Title: Cecal bile acids in mice on chow, a high-fat diet, or a high-fat diet with Guanxinning tablet

Male ICR mice received ordinary chow or a high-fat diet for six weeks. The high-fat diet contained lard, sucrose, cholesterol and sodium cholate. Mice on the high-fat diet were gavaged with either water or Guanxinning tablet, a Chinese herbal preparation of Salvia miltiorrhiza (Danshen) and Ligusticum chuanxiong used for cardiovascular disease. Bile acids in cecal contents were measured by targeted LC-MS/MS.

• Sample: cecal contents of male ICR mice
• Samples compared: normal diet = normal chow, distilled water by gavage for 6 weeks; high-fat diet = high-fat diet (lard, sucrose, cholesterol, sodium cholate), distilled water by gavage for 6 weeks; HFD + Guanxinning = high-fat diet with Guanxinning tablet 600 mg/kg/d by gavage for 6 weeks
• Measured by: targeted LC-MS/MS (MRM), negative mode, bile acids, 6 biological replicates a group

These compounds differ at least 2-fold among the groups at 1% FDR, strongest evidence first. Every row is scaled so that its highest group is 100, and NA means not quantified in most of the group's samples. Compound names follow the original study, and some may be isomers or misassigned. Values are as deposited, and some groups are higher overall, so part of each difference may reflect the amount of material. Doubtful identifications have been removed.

metabolite	normal diet	high-fat diet	HFD + Guanxinning
Ursodeoxycholic acid	2	33	100
alpha-Muricholic acid	6	30	100
7-Ketolithocholic acid	6	17	100
Chenodeoxycholic acid	7	40	100
Ursocholic acid	11	27	100

The bile acids that vary all peak in the Guanxinning group and are lowest on chow, with the high-fat group in between. They include ursodeoxycholic, chenodeoxycholic, alpha-muricholic and 7-ketolithocholic acids. Bile acids were measured only at the highest of the three doses tested, 600 mg/kg/d.